## MLCL 56:7

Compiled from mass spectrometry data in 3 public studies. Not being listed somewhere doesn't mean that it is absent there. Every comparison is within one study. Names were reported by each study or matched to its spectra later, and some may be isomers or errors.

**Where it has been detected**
gastrocnemius muscle (Mus musculus): 1 study
heart (Mus musculus): 1 study
brown adipose tissue (Mus musculus): 1 study

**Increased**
heart of mice | Taz knockout vs wild type, both on control chow | 15x (n=6)